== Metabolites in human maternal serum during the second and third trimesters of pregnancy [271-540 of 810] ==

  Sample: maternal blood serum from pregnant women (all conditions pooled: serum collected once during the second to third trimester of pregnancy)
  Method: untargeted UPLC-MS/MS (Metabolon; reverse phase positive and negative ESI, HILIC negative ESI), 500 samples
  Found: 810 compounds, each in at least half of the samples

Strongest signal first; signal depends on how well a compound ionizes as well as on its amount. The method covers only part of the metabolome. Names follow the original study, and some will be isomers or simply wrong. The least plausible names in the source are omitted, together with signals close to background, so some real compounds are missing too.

metabolite	detected_in
Glycochenodeoxycholic acid	495/500
1-Methyladenosine	499/500
LPI 18:0	500/500
N-Acetylglucosamine or N-Acetylgalactosamine	491/500
4-Methylcatechol sulfate	500/500
12-HETE	495/500
2-Hydroxystearic acid	500/500
Caprylic acid	500/500
gamma-Glu-Thr	500/500
Allantoin	500/500
Catechol sulfate	500/500
Hydroxyproline	500/500
CMPF	500/500
N,N-Dimethylalanine	303/500
Docosahexaenoylcholine	499/500
Theophylline	481/500
CAR 10:1	500/500
HexCer 18:1;O2/24:1 (tentative)	250/500
PC 18:2_18:3 (tentative)	488/500
Pi-Methylimidazoleacetic acid	500/500
Indolelactic acid	500/500
PE P-16:0/18:2 (tentative)	499/500
LPI 20:4 (tentative)	500/500
N-Acetylputrescine	500/500
Androsterone sulfate	496/500
2-Hydroxyglutaric acid	500/500
PI 18:0_18:1 (tentative)	476/500
Cer 38:1;O2 (tentative)	500/500
SM 32:2;O2 (tentative)	500/500
Phenyllactic acid	500/500
N-Acetylneuraminic acid	500/500
Glycodeoxycholic acid	420/500
PE 18:1_22:6 (tentative)	489/500
3-Hydroxystachydrine (tentative)	467/500
beta-Cryptoxanthin	495/500
Dihomo-linolenoylcholine	499/500
LPC P-16:0 (tentative)	500/500
1-Ribosylimidazoleacetic acid (tentative)	500/500
N-Acetylaspartic acid	500/500
4-Guanidinobutanoic acid	481/500
Cholest-4-en-3-one	500/500
4-Hydroxyphenyllactic acid	500/500
HexCer 18:1;O2/22:0 (tentative)	250/500
Quinic acid	432/500
EPA	499/500
Octadecenedioic acid (tentative)	500/500
Methylmalonic acid	473/500
Pro-Gly	496/500
Tartronic acid	500/500
Orotic acid	500/500
PE P-16:0/18:1 (tentative)	500/500
Cer 18:1;O2/18:0 (tentative)	500/500
Homostachydrine (tentative)	500/500
5-Methylthioribose	498/500
2-Oxoarginine (tentative)	500/500
PE P-18:0/18:1	485/500
Glutaric acid	500/500
Pantothenic acid	500/500
DG 16:0_18:1 (tentative)	483/500
Cysteine	500/500
Urocanic acid	494/500
LPI 18:2 (tentative)	500/500
Fumaric acid	500/500
N-Methylpipecolic acid	500/500
4-Pyridoxic acid	500/500
Pyridoxal	500/500
N-Acetylarginine	500/500
DG 16:0_20:4 (tentative)	498/500
SM 38:3;O2 (tentative)	500/500
Hydroxy-CMPF (tentative)	498/500
1-Methyl-4-imidazoleacetic acid	500/500
SM 43:1;O2 (tentative)	497/500
Cer 18:2;O2/22:0 (tentative)	500/500
16alpha-Hydroxy-DHEA 3-sulfate	500/500
Undecanoic acid	500/500
Fibrinopeptide B (1-11)	476/500
Pregnenediol sulfate (tentative)	500/500
Leu-Ala	487/500
gamma-Glu-Lys	384/500
SM 18:0;O2/14:0 (tentative)	500/500
CAR 8:0	500/500
gamma-Glu-Gly	498/500
Ribose	424/500
gamma-Glu-Val	493/500
FA 19:1	498/500
LPC 18:3 (tentative)	499/500
Caproic acid	499/500
LPI 16:0 (tentative)	500/500
Glycocholic acid	500/500
Glutarylcarnitine	488/500
DG 16:1_18:2 (tentative)	495/500
Methyl 4-hydroxybenzoate sulfate	492/500
Taurochenodeoxycholic acid	496/500
SM 18:1;O2/16:0;O	500/500
FA 22:1	500/500
Sedoheptulose	467/500
CAR 12:1	500/500
Estrone sulfate	492/500
4-Vinylphenol sulfate	495/500
DG 34:3 (tentative)	483/500
LacCer 18:1;O2/24:1 (tentative)	500/500
MG 16:1 (tentative)	483/500
FA 16:2	494/500
PI 16:0_18:2	499/500
LPI 18:1	500/500
3-Hydroxyhexanoic acid	498/500
Galactonic acid	449/500
Salicylic acid	499/500
MG 14:0	477/500
LPA 20:4	487/500
Indole-3-propionic acid	494/500
2'-O-Methylcytidine	477/500
DG 18:2_18:3 (tentative)	484/500
CAR 18:0	500/500
LPE 18:0 (tentative)	500/500
Guanosine	493/500
Sphingosine	500/500
Pregnenetriol disulfate (tentative)	498/500
Maleic acid	498/500
5-Hydroxylysine	499/500
FA 14:2 (tentative)	491/500
N1,N12-Diacetylspermine	492/500
Arabitol or Xylitol	500/500
LPE P-16:0 (tentative)	500/500
Heptanoic acid	496/500
DG 18:2_22:6 (tentative)	492/500
Phosphocholine	499/500
Nonadecanoic acid	500/500
Glycerol 3-phosphate	498/500
LPA 18:2 (tentative)	485/500
2-Hydroxyphenylacetic acid	494/500
Kynurenic acid	500/500
DG 18:0_20:4 (tentative)	499/500
N-Acetylcarnosine	500/500
LPE P-18:0 (tentative)	500/500
N-Acetylasparagine	497/500
CAR 6:0	500/500
Benzoic acid	489/500
N-Acetylthreonine	500/500
Indole-3-carboxaldehyde	500/500
HexCer 18:1;O2/18:0	500/500
3-Hydroxyisovaleric acid	500/500
Pimelic acid	480/500
N-Acetyltaurine	466/500
4-Hydroxychlorothalonil	500/500
gamma-Glu-Ala	488/500
S-Allylcysteine	457/500
Indole-3-acetic acid	500/500
Isovaleric acid	499/500
Adipic acid	408/500
Taurodeoxycholic acid	425/500
Homocitrulline	500/500
3-Amino-2-piperidone	500/500
gamma-Glu-His	499/500
Pregnenolone sulfate	500/500
Glycocholenic acid sulfate (tentative)	500/500
Dihydrouridine	500/500
HexCer 18:2;O2/22:0 (tentative)	498/500
DG 14:0_18:2 (tentative)	457/500
Succinylcarnitine	480/500
3-Methylglutaconic acid	500/500
2,3-Dihydroxy-5-methylthio-4-pentenoic acid (tentative)	500/500
PC P-16:0/16:1 (tentative)	500/500
3-Methylglutarylcarnitine	479/500
Maltose	477/500
Quinolinic acid	500/500
FA 12:1	484/500
Cortisol	496/500
gamma-Glu-Leu	500/500
PI 16:0_18:1 (tentative)	494/500
Hercynine (tentative)	499/500
1-Pyrroline-5-carboxylic acid	497/500
N-Acetylmethionine	500/500
Hydroxytrimethyllysine (tentative)	500/500
MG 20:4	500/500
2-Aminoheptanoic acid	500/500
N-Acetylglutamic acid	500/500
Pentonic acid (tentative)	477/500
CAR 4:0;OH	496/500
Perfluorooctanesulfonic acid	500/500
4-Acetamidobutanoic acid	470/500
PE 18:2_18:2 (tentative)	472/500
CAR 14:1 (tentative)	500/500
Sulfolithocholylglycine (tentative)	495/500
Imidazoleacetic acid	499/500
N-Acetylproline	495/500
PI 16:0_20:4 (tentative)	500/500
1-Methylinosine	500/500
Lactose	491/500
Dodecanedioic acid	500/500
Phenylpyruvic acid	499/500
CAR 12:0	499/500
MG 20:3	496/500
PC 16:1_18:3 (tentative)	473/500
CAR 10:0	487/500
Erythritol	498/500
SM 31:1;O2 (tentative)	500/500
PG 18:0_18:1	460/500
Phytanic acid	491/500
N-Acetyltheanine	500/500
gamma-Glu-Met	493/500
Cys-Gly	500/500
N2,N2-Dimethylguanosine	500/500
CAR 14:0	487/500
PI 18:1_18:2 (tentative)	484/500
Taurocholic acid	490/500
Taurocholenate sulfate (tentative)	500/500
FA 10:1 (tentative)	497/500
DG 18:1_18:3 (tentative)	408/500
Mead acid	297/500
7alpha-Hydroxy-3-oxo-4-cholestenoic acid	500/500
N2-Acetyl-N6,N6-dimethyllysine	496/500
epsilon-(gamma-Glutamyl)lysine	484/500
5'-Methylthioadenosine	485/500
Epiandrosterone sulfate	483/500
N-Acetylleucine	493/500
Sphingadienine	421/500
Lactobacillic acid	463/500
8-Hydroxyoctanoic acid	472/500
Cer 40:2;O2 (tentative)	476/500
S1P	500/500
Glycodeoxycholic acid 3-sulfate	473/500
CAR 16:1 (tentative)	500/500
Fibrinopeptide B (1-13)	408/500
Cer 18:0;O2/16:0	499/500
DG 16:0_22:6 (tentative)	462/500
2-Oxooctanoic acid	498/500
N-Formylmethionine	500/500
LPA 16:0	495/500
Methylsuccinic acid	481/500
3-Methoxytyrosine	496/500
Carboxyethyl-GABA	495/500
5-Acetylamino-6-amino-3-methyluracil	417/500
S-Methylcysteine	499/500
gamma-Glu-Tyr	492/500
Isocitric acid	500/500
3-Methylxanthine	402/500
Methionine sulfone	498/500
LPE P-18:1 (tentative)	500/500
CAR 6:0;DC	494/500
Octadecadienedioic acid (tentative)	497/500
N-Acetylhistidine	474/500
N-Methylhydroxyproline	433/500
Cysteinesulfinic acid	500/500
21-Hydroxypregnenolone disulfate	487/500
CAR 26:0 (tentative)	489/500
Sarcosine	327/500
17alpha-Hydroxypregnanolone glucuronide	458/500
SM 33:2;O2 (tentative)	495/500
Hydroxyasparagine	500/500
2-Isopropylmalic acid	465/500
Adenine	499/500
Arabinose	388/500
3beta,7alpha-Dihydroxy-5-cholestenoic acid	488/500
3-Ureidopropionic acid	499/500
2-Hydroxyheptanoic acid (tentative)	499/500
Cysteinylglycine disulfide	487/500
CAR 24:0 (tentative)	497/500
PS 18:0_18:1	495/500
4-Allylphenol sulfate	486/500
O-Sulfotyrosine	500/500
Formiminoglutamic acid	490/500
Sphinganine	498/500
FA 22:2	500/500
Taurolithocholic acid 3-sulfate	488/500
Bilirubin (tentative)	498/500
Picolinic acid	496/500
Progesterone	458/500
2-Hydroxydecanoic acid	498/500
Leu-Gly	476/500